Metabolite levels in mung bean sour liquid over 24 h of fermentation, positive-mode LC-MS

Mung bean sour liquid is a traditional Chinese fermented food made from mung beans (Vigna radiata) and acidified by a mixed community dominated by lactic acid bacteria. Independent workshop batches were sampled at 1, 6, 12 and 24 h of fermentation at ambient temperature (5-10 °C) and profiled by reversed-phase LC-MS in positive ion mode.

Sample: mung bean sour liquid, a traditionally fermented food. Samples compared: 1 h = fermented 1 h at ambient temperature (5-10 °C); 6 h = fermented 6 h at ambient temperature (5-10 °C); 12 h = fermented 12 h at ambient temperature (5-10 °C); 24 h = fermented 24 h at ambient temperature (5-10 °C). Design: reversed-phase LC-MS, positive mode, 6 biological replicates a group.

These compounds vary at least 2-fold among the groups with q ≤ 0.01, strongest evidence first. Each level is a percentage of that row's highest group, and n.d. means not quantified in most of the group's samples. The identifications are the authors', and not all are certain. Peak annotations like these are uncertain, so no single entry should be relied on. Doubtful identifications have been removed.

Metabolite	1 h	6 h	12 h	24 h
Phe-Ile	3	19	37	100
Adenine	100	4	5	4
Uracil	100	19	6	10
Val-Arg	8	24	37	100
Lys-Val	9	10	29	100
Phe-Lys	7	23	71	100
His-Val	13	8	23	100
Val-Phe	2	12	18	100
Tyr-Leu	14	15	22	100
Val-Ile	13	16	30	100
Ile-Ile	19	21	28	100
His-Leu	21	18	33	100
Thr-Leu	36	23	33	100
13-HODE	30	44	89	100
gamma-Glu-Cys	100	40	48	8
Pro-Val	35	35	66	100
Ser-Leu	32	40	52	100
Pyroglutamic acid	100	75	48	34
Gly-Leu	44	38	54	100
Ala-Leu	39	44	55	100
Adenosine	100	81	57	37
Glu-Phe	100	83	73	46
gamma-Glu-Leu	100	84	62	49
Pantothenic acid	100	80	69	50

Adenine is high at 1 h and nearly disappears by 6 h, and uracil falls about fivefold by 6 h, consistent with fast microbial uptake of free nucleobases. Most dipeptides, for example Phe-Ile, Val-Phe and Val-Arg, climb steadily to peak at 24 h, whereas gamma-glutamyl peptides such as gamma-Glu-Cys and gamma-Glu-Leu decline over the same period.